Title: Cycloartenol

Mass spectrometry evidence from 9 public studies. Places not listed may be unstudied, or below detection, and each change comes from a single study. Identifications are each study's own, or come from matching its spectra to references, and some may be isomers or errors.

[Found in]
root (Cucurbita pepo)	1 study
leaf (Ginkgo biloba)	1 study
leaf (Hordeum vulgare)	1 study
root (Nicotiana tabacum)	1 study
flower (Oldenlandia corymbosa)	1 study
fruit (Oldenlandia corymbosa)	1 study
leaf (Oldenlandia corymbosa)	1 study
root (Oldenlandia corymbosa)	1 study
stem (Oldenlandia corymbosa)	1 study
flower (Oldenlandia diffusa)	1 study
fruit (Oldenlandia diffusa)	1 study
leaf (Oldenlandia diffusa)	1 study
root (Oldenlandia diffusa)	1 study
stem (Oldenlandia diffusa)	1 study
seed (Oryza sativa)	1 study
rhizome (Paris fargesii)	1 study
rhizome (Paris forrestii)	1 study
rhizome (Paris polyphylla)	1 study
rhizome (Paris polyphylla var. yunnanensis)	1 study
shoot (Solanum tuberosum)	1 study